**Metabolites in serum of sedentary C57BL/6 mice by positive-mode reverse-phase LC-MS**

This is serum from sedentary control mice in an experiment on how exercise and mechanical force regulate bone formation through DDAH1. DDAH1 is the enzyme that hydrolyses asymmetric dimethylarginine (ADMA), an endogenous inhibitor of nitric oxide synthases. Small molecules and lipids were surveyed by untargeted reverse-phase liquid chromatography–mass spectrometry with positive-mode electrospray.

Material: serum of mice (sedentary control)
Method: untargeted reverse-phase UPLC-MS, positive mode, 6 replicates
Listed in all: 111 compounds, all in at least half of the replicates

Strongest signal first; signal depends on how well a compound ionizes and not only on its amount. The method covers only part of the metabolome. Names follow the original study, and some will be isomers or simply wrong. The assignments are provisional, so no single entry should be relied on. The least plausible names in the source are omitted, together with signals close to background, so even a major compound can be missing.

PC 16:0_18:2
PC 16:0_20:4
LPC 16:0
PC 16:0_18:1
LPC 18:1
PC 18:1_22:5
PC 18:1_18:2
SM 34:1;O2
PC 16:0_16:1
PC 16:0_16:0
Tryptophan
LPC 20:0
PC P-16:0_18:1
LPC 17:0
LPE 20:4
CAR 2:0
LPE 18:2
Isoleucine
Carnitine
Glycerophosphocholine
LPE 18:0
Creatine
LPE 16:0
LPC 15:0
LPC 22:5
Arginine
CAR 4:0
SM 18:1;O2/18:1
CAR 18:1
LPC 22:0
Inosine
CAR 3:0
CAR 16:0
Choline
Adenosine
S1P
Lysine
Pantothenic acid
PE P-16:0_20:4
LPC 22:4
LPE 20:3
PI 18:0_20:4
PE 16:0_18:2
N1-Methyl-4-pyridone-3-carboxamide
LPE 20:5
CAR 18:0
CAR 16:1
LPE 22:5
CAR 14:0
Taurine
Bilirubin
GlcCer 18:1;O2/16:0
Histidine
2-Methylbutyrylcarnitine
gamma-Glu-Leu
Nicotinamide
CAR 4:0;OH
CAR 6:0
Fructoselysine
Cysteine-glutathione disulfide
LPE 16:1
N6,N6,N6-Trimethyllysine
Linoleamide
N-Acetyltryptophan
CAR 12:0
LPC 14:0
CAR 10:0
Pyroglutamic acid
Urocanic acid
Thiamine
Phenylacetylglycine
LPE 22:4
N-Acetyllysine
Sphingosine
CAR 8:0
LPE 17:0
5'-Methylthioadenosine
Biliverdin
1-Methyladenosine
Glu-Ala
Ornithine
LPI 18:1
Palmitoylethanolamide
LPE 22:6
AMP
Ergothioneine
Hyp-Val
Thymidine
Hexanoylglycine
Indole-3-propionic acid
N-Acetylglutamine
N-Acetylglutamic acid
N-Acetylaspartylglutamic acid
N-Acetylmethionine
Riboflavin
Spermidine
Taurohyodeoxycholic acid
N-Acetylleucine
Kynurenic acid
4-Pyridoxic acid
N2,N2-Dimethylguanosine
LPC 20:4
N1-Acetylspermidine
N-Lactoyl-phenylalanine
Indole-3-acetic acid
Hyp-Leu
Hippuric acid
Tauroursodeoxycholic acid
Nicotinuric acid
Cinnamoylglycine
Serine

Phosphatidylcholines and lysophosphatidylcholines dominate the list, as expected for serum analysed in positive mode. Free carnitine and a series of short- to long-chain acylcarnitines are detected, led by acetylcarnitine (CAR 2:0). Amino acids such as tryptophan, isoleucine and arginine also appear, alongside creatine and glycerophosphocholine.